**Polar metabolites detected in pig heart after coronary occlusion and reperfusion (reverse-phase, positive ion mode)**

Miniature pigs were given a model of acute myocardial infarction with multivessel coronary disease by balloon occlusion. Either the culprit artery alone or all occluded arteries were then reopened, and the hearts were collected after 90 minutes of reperfusion, flushed with cold saline and frozen. This list covers the compounds that positive-ion reverse-phase chromatography identified in the heart tissue across both groups.

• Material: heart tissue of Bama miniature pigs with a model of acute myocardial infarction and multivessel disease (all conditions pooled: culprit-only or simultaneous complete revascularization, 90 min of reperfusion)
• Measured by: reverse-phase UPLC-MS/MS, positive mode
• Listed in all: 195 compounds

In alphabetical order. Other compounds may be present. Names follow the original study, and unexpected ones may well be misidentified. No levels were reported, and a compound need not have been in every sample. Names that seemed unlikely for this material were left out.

1-Methyl-4-imidazoleacetic acid; 1-Methyladenosine; 1-Methylhistamine; 1-Methylnicotinamide; 2'-CMP or 3'-CMP; 2'-O-Methylcytidine; 2-Oxoarginine; 3-Amino-2-piperidone; 3-Aminoisobutyric acid; 3-Hydroxyhexanoylcarnitine; 3-Methoxytyramine; 3-Methoxytyrosine; 3-Methylcytidine; 3-Ureidopropionic acid; 4-Acetamidobutanoic acid; 4-Guanidinobutanoic acid; 5'-Methylthioadenosine; 5-Aminopentanoic acid; 5-Aminovaleric acid betaine; 5-Hydroxylysine; 5-Methylcytidine; 5-Methylthioribose; 7-Methylguanine; Adenine; Adenosine; Ala-Leu.
Alanine; AMP; Anserine; Arginine; Argininic acid; Argininosuccinic acid; Ascorbic acid; Asparagine; Aspartic acid; beta-Alanine; Betaine; C-Glycosyltryptophan; CAR 2:0; CAR 3:0; CAR 3:0;DC; CAR 4:0; CAR 4:0;DC; CAR 4:0;OH; CAR 5:0; CAR 5:0;DC; CAR 6:0; CAR 6:0;OH; Carboxyethyl-GABA; Carnitine; Carnosine; Choline.
Citrulline; CMP; Creatine; Creatinine; Cys-Gly; Cystathionine; Cysteine; Cysteine-glutathione disulfide; Cysteinesulfinic acid; Cysteinylglycine disulfide; Cystine; Cytidine; Cytosine; dCMP; Deoxycarnitine; Deoxycytidine; Dihydroxyacetone phosphate; Dimethylglycine; epsilon-(gamma-Glutamyl)lysine; Ergothioneine; Formiminoglutamic acid; Fructoselysine; Galactosylhydroxylysine; gamma-Carboxyglutamic acid; gamma-Glu-Cit; gamma-Glu-Cys.
gamma-Glu-Gln; gamma-Glu-Gly; gamma-Glu-His; gamma-Glu-Ile; gamma-Glu-Leu; gamma-Glu-Lys; gamma-Glu-Met; gamma-Glu-Ser; gamma-Glu-Thr; gamma-Glu-Val; Glutamic acid; Glutamine; Glutathione; Glutathione disulfide; Gly-Val; Glycerophosphocholine; Glycerophosphoserine; Glycine; GMP; Guanidoacetic acid; Guanine; Hercynine; Histamine; Homoarginine; Homocitrulline; Homostachydrine.
Hydroxyproline; Hydroxytrimethyllysine; Hypotaurine; Imidazoleacetic acid; Imidazolelactic acid; Indole-3-carboxaldehyde; Isocitric acid; Isoleucine; Kynurenine; Leu-Gly; Leucine; Lidocaine; Lysine; Methionine; Methionine sulfone; Methionine sulfoxide; Methyl phosphate; Methylguanidine; Monoethylglycinexylidide; N-Acetylarginine; N-Acetylasparagine; N-Acetylaspartylglutamic acid; N-Acetylglucosamine or N-Acetylgalactosamine; N-Acetylglucosaminylasparagine; N-Acetylglutamine; N-Acetylisoputreanine.
N-Acetylmethionine sulfoxide; N-Acetylputrescine; N-Acetylserine; N-Methylalanine; N-Methylproline; N-Monomethylarginine; N1-Acetylspermidine or N8-Acetylspermidine; N1-Methyl-2-pyridone-5-carboxamide; N1-Methyl-4-pyridone-3-carboxamide; N2,N2-Dimethylguanosine; N5-Acetylornithine; N6,N6,N6-Trimethyllysine; N6-Carboxymethyllysine; N6-Methyllysine; Nicotinamide; Nicotinamide riboside; NMN; o-Tyrosine; Ophthalmic acid; Ornithine; Oxindole; Pantetheine; Phe-Ala; Phe-Gly; Phenylalanine; Phosphate.
Phosphocholine; Pi-Methylimidazoleacetic acid; Pipecolic acid; Pro-Gly; Pro-Hyp; Proline; Putrescine; Pyridoxal; Pyridoxal 5'-phosphate; Pyridoxamine; Pyridoxamine 5'-phosphate; Pyroglutamine (tentative); Pyrraline; S-Carboxymethylcysteine; S-Methylcysteine; S-Methylcysteine sulfoxide; S-Methylglutathione; Serine; Serotonin; Spermidine; Stachydrine; Succinyladenosine; Succinylcarnitine; Thiamine; Thiamine monophosphate; Thioproline.
Threonine; Tiglylcarnitine; Trigonelline; Trimethylamine N-oxide; Tryptophan; Tyrosine; Uracil; Urea; Uric acid; Val-Gly; Val-Leu; Valine; Xanthine.

Amino acids, gamma-glutamyl dipeptides, glutathione and its disulfide, and the muscle dipeptides carnosine and anserine are prominent, as are creatine and creatinine. Free carnitine and acylcarnitines with 2 to 6 carbons were detected. Lidocaine and its metabolite monoethylglycinexylidide were also detected, which indicates exposure to this drug around the procedure rather than endogenous metabolism.